# 3-Carboxy-4-methyl-5-pentyl-2-furanpropionic acid

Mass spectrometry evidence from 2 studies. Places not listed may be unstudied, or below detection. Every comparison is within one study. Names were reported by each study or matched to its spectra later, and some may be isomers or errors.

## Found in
blood plasma (Homo sapiens) [2 studies]

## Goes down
human EDTA blood plasma from adults in HLA-identical sibling stem cell transplant pairs; acute GVHD onset vs no GVHD (day 90), allogeneic stem cell transplant recipients: 2-fold (n=26)
human EDTA blood plasma from adults in HLA-identical sibling stem cell transplant pairs; transplant recipients at acute GVHD onset vs healthy sibling donors: 2-fold (n=26)